Glucosinolates in salt-treated Arabidopsis thaliana ahp2 ahp3 ahp5 mutant versus wild-type seedlings

The ahp2 ahp3 ahp5 triple mutant lacks three histidine phosphotransfer proteins that carry the cytokinin signal to the nucleus, and it tolerates salt better than wild type. Ten-day-old mutant and Col-0 seedlings were moved from sucrose MS agar to half-strength MS agar with 200 mM NaCl, and whole seedlings were harvested after 24 h. Glucosinolates are sulfur-containing defence compounds derived mostly from chain-elongated methionine.

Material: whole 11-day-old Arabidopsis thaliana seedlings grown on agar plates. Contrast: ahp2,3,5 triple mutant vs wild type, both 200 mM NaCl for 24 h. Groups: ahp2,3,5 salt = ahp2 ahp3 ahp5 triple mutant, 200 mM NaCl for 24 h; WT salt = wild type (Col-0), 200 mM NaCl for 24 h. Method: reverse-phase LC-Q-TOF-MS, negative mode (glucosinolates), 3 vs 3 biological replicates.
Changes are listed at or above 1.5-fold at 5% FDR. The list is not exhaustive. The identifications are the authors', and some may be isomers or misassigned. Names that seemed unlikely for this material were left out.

Of 12 compounds compared, none was higher and 2 lower in “ahp2,3,5 salt” than in “WT salt”.

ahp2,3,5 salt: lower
molecule	fold change
Glucoiberin	2.7-fold
Glucoraphanin	1.5-fold

Both lower compounds are short-chain methylsulfinylalkyl glucosinolates: glucoiberin (C3) and glucoraphanin (C4). The same difference is seen without salt, so it reflects the genotype and not a specific response to salt.